Metabolite changes in HepaRG cell culture medium after 24 h of tebufenpyrad exposure

Tebufenpyrad is an acaricide and insecticide that inhibits complex I of the mitochondrial respiratory chain, lowering cellular ATP production. Differentiated human HepaRG liver cells were exposed to 10 µM tebufenpyrad or to 0.1% DMSO solvent for 24 h, and the culture medium was then analysed. The medium contains amino acids, vitamins, antibiotics and phenol red supplied with the culture medium, so changes can reflect both what cells take up and what they release.

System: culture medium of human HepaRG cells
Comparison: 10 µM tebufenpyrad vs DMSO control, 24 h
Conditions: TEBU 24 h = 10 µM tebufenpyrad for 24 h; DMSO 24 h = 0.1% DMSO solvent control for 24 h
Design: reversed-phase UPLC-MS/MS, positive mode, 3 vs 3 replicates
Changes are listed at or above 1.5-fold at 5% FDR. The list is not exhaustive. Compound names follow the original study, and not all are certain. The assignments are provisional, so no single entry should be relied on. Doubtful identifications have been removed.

Of 36 compounds tested, 6 were higher and 2 lower in “TEBU 24 h” than in “DMSO 24 h”.

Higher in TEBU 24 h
metabolite	fold change	replicates agreeing
Adenosine	4.2x	3/3
4-Methyl-5-thiazoleethanol	4x	3/3
Leu-Ser	2.9x	3/3
Leucine	2.9x	3/3
Gln-Gly	2.3x	3/3
Glutamic acid	2.2x	3/3

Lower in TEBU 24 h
metabolite	fold change	replicates agreeing
Phe-Met	2.4x	3/3
Kynurenine	2.2x	3/3

Adenosine, leucine, glutamate and the dipeptides Leu-Ser and Gln-Gly were higher in medium from treated cells, while kynurenine and the dipeptide Phe-Met were lower. Across the time course, control medium moves away from its early composition over the day, while medium from treated cells stays close to early samples. The differences therefore largely reflect uptake and release by untreated cells that is reduced under complex I inhibition, rather than new secretion by treated cells.